## MG 20:2

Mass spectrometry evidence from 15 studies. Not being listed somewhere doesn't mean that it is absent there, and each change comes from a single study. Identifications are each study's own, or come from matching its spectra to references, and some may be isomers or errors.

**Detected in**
* breast milk (Homo sapiens): 2 studies
* liver (Mus musculus): 2 studies
* colostrum (Homo sapiens): 1 study
* feces (Homo sapiens): 1 study
* blood serum (Homo sapiens): 1 study
* glioblastoma xenograft (Homo sapiens with Mus musculus): 1 study
* blood serum (Mus musculus): 1 study
* cecal contents (Mus musculus): 1 study
* gastrocnemius muscle (Mus musculus): 1 study
* lung (Mus musculus): 1 study
* blood plasma (Mus musculus): 1 study
* skeletal muscle (Mus musculus): 1 study
* placenta (Mus musculus): 1 study
* brain (Mus musculus): 1 study
* striatum (Mus musculus): 1 study
* heart (Mus musculus): 1 study
* heart (Sus scrofa): 1 study

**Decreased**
* high-fat diet vs standard diet, wild type, in skeletal muscle of adult male C57BL/6J mice: 3.4× (n=5)